## Metabolites detected in Kitasatospora aureofaciens mycelium by positive-mode LC-MS

Kitasatospora aureofaciens is a filamentous actinomycete best known for making chlortetracycline and tetracycline. Mycelium was taken after 48 h of fermentation from the wild-type strain and from a strain overexpressing the alpha subunit of acyl-CoA carboxylase, the enzyme that supplies malonyl-CoA for fatty acid and polyketide synthesis. This list names the metabolites annotated in extracts from both strains taken together.

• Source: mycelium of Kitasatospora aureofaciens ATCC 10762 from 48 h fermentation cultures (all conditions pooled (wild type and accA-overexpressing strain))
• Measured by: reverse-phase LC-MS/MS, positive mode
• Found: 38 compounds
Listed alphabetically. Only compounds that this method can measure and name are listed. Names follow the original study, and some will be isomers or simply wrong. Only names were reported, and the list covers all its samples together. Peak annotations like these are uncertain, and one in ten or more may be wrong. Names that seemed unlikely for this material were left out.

• 5'-Methylthioadenosine
• 5-Aminopentanoic acid
• Adenosine
• Adenosine 3',5'-diphosphate
• Alanine
• Betaine
• Citrulline
• Cyclo(Gly-Pro)
• Cyclo(Phe-Pro)
• Cytosine
• Ergothioneine
• FAD
• GABA
• Glutamic acid
• Gly-Leu
• Gly-Pro
• Glycerol 3-phosphate
• Hypoxanthine
• Ile-Pro
• Leu-Pro
• LPE 15:0
• Lysine
• Mannose 6-phosphate
• N-Acetylglutamic acid
• NAD+
• Nicotinamide
• Nicotinic acid
• Nicotinic acid mononucleotide
• Pantothenic acid
• PE 15:0_16:0
• PE 16:0_16:1
• Phenylalanine
• Proline
• Pyroglutamic acid
• S-Adenosylhomocysteine
• Serine
• Threonine
• Uracil

Amino acids, short dipeptides and cyclic dipeptides such as cyclo(Phe-Pro) make up a large part of the list. Ergothioneine, a thiol antioxidant that actinobacteria synthesize, was also annotated. The phosphatidylethanolamines and lysophosphatidylethanolamine include odd-chain 15:0 acyl groups, which are typical of streptomycete membrane lipids.